== Metabolites detected in Dalbergia odorifera stem wood across the sapwood-to-heartwood gradient ==

Dalbergia odorifera is a leguminous rosewood tree native to Hainan Island, China, valued for its fragrant, richly coloured heartwood. Its pale yellow sapwood still contains living parenchyma cells, while the red, yellow and orange heartwood is dead tissue filled with coloured deposits. Wood from the sapwood, the outer and inner transition zones and the heartwood was freeze-dried, ground and extracted with cold aqueous methanol, then analysed by targeted liquid chromatography–tandem mass spectrometry. The names here combine all zones.

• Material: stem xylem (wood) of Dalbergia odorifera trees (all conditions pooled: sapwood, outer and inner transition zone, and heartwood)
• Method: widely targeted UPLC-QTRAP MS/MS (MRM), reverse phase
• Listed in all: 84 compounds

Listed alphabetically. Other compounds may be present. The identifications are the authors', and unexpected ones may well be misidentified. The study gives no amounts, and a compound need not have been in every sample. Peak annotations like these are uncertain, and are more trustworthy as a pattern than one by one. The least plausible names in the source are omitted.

• 1-Aminocyclopropanecarboxylic acid
• 2,4,4'-Trihydroxychalcone (tentative)
• 4,4'-Dihydroxy-2'-methoxychalcone
• 5'-Methylthioadenosine
• 7,3',4'-Trihydroxyflavone
• Adenine
• Adenosine
• Afrormosin
• AMP
• Asparagine
• Aspartic acid
• Biochanin A
• Butein
• Butin
• Calycosin
• Choline
• Cinnamic acid
• Claussequinone
• CMP
• Coniferyl aldehyde
• Cytidine
• Daidzein
• Dalbergin
• Dimethylglycine
• Feruloylputrescine
• Formononetin 7-O-glucoside-6''-O-malonate
• GABA
• Genistein
• Glutamic acid
• Glutamine
• Glycerophosphocholine
• GMP
• Guanine
• Guanosine
• Histidine
• Hypoxanthine
• Inosine
• Isoliquiritigenin (tentative)
• Leucine (tentative)
• Liquiritigenin
• LPC 16:0
• LPC 18:1
• LPC 18:2
• LPC 18:3
• LPE 16:0
• LPE 18:2
• Lysine
• Methionine sulfoxide
• Methylnissolin
• N-Acetylputrescine
• Naringenin
• Naringenin chalcone
• Nicotianamine
• Nicotinamide
• Nicotinic acid
• Odoricarpan
• Ononin
• Ornithine
• Orobol
• Phe-His
• Phenylalanine
• Phosphocholine
• Pipecolic acid
• Pratensein
• Pratensein-7-O-glucoside
• Proline
• Putrescine
• Pyridoxine
• Pyroglutamic acid
• Quercetin
• Riboflavin
• S-Adenosylmethionine
• Serine
• Spermidine
• Spermine
• Sulfuretin
• Syringaldehyde
• Threonine
• Trigonelline
• Tyrosine
• Umbelliferone
• Val-Phe
• Val-Pro
• Valine

Many of the names are phenylpropanoid-derived compounds typical of legume wood: isoflavones such as daidzein, calycosin, afrormosin and pratensein, chalcones and aurones such as isoliquiritigenin, butein and sulfuretin, the neoflavone dalbergin, and the pterocarpans methylnissolin and odoricarpan. Alongside them are amino acids, nucleosides, polyamines and lysophospholipids that are more likely to come from living cells, mainly in the sapwood. Because the zones are pooled, the list does not say where across the wood each compound occurs.